**Streptomyces clavuligerus F613-1 mycelium metabolites at 24 h in rich versus low organic-nitrogen medium (HILIC, positive ion mode)**

Clavulanic acid, a β-lactamase inhibitor, is produced by Streptomyces clavuligerus, and its yield rises when more organic nitrogen is supplied. Strain F613-1 was cultured in MH medium (0.8% soybean peptone) or ML medium (0.4% soybean peptone), which are otherwise identical. Mycelium collected at 24 h was washed, quenched and extracted for untargeted LC-MS.

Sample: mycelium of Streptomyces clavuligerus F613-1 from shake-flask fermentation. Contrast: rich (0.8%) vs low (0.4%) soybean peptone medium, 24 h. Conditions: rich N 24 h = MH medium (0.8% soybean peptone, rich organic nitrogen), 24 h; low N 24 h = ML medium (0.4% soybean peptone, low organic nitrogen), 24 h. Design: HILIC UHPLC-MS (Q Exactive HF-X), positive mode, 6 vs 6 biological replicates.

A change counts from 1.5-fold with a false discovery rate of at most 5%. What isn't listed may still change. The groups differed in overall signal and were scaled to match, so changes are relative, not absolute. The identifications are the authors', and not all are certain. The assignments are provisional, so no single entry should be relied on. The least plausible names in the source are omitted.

Of 71 compounds compared, 3 were higher and none lower in “rich N 24 h” than in “low N 24 h”.

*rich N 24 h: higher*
  Thr-Thr	2×, 6/6 agree
  GABA	1.7×, 6/6 agree
  2-Aminoadipic acid	1.6×, 6/6 agree

A handful of compounds are higher with more peptone, all modestly: the dipeptide Thr-Thr, GABA and 2-aminoadipic acid. A higher dipeptide level fits the larger amount of peptone digest supplied in the richer medium.